## Lipids in upper-layer back fat of Bamaxiang pigs (Sus scrofa)

Only the outer layer of back fat, the part nearest the skin, was sampled from adult female Bamaxiang pigs, a small Chinese indigenous breed. The layer was profiled by untargeted reversed-phase LC-MS/MS in negative ion mode. This mode mainly reports free fatty acids and polar lipids rather than triglycerides.

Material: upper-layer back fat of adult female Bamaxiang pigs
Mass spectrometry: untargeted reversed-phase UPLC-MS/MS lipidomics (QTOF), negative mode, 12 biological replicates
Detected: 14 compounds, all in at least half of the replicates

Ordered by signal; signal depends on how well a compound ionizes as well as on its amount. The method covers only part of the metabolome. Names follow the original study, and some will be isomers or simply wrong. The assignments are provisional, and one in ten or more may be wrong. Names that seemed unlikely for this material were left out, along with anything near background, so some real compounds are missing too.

Oleic acid; Linoleic acid; PS 18:0_20:4; LPE 18:0; PE P-18:0_22:6; PE P-18:0/22:4: detected in 11 of 12; Stearic acid; Adrenic acid; Taurine.
LPE 18:1; 9,10-DiHOME; Palmitic acid; FA 20:3: detected in 8 of 12; Palmitoleic acid: detected in 10 of 12.

Oleic and linoleic acids give the largest signals, followed by an arachidonate-containing phosphatidylserine. Saturated palmitic and stearic acids rank much lower than oleic and linoleic acids.